Metabolites in 50% fetal bovine serum medium after 24-h mixed Candida albicans and Staphylococcus aureus biofilm growth compared with uninoculated medium

Candida albicans SC5314 and Staphylococcus aureus Newman were grown together as a mixed biofilm on coverslips for 24 hours at 37 °C in 50% fetal bovine serum. The spent supernatant was compared with medium incubated without cells. Metabolites were measured by GC-Orbitrap mass spectrometry after trimethylsilyl derivatization. The fungus and the bacterium are known to associate closely in such biofilms, and the shared medium reflects the combined uptake of both.

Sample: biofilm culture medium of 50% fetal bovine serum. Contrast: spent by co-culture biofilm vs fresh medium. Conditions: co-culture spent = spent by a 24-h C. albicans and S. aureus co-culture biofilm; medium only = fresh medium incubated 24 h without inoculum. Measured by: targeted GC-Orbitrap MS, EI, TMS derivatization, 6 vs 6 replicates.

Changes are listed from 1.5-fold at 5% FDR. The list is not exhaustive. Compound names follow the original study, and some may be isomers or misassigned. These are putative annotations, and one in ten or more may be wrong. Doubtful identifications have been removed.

Of 12 compounds tested, none was higher and 5 lower in “co-culture spent” than in “medium only”.

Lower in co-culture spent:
Fructose: 220-fold, 6/6 agree, q=1e-09; Glutamic acid: 12-fold, 6/6 agree, q=2e-05; Serine: 9.9-fold, 6/6 agree, q=4e-06; Isoleucine: 7.4-fold, 6/6 agree, q=2e-09; Aspartic acid: 6.4-fold, 6/6 agree, q=9e-05.

Fructose is nearly exhausted, and several amino acids fall by roughly six- to twelve-fold, among them glutamic acid, serine, isoleucine and aspartic acid. The supernatant cannot show which of the two organisms took up each nutrient. The six replicates per condition are technical repeats, so the spread understates biological variation.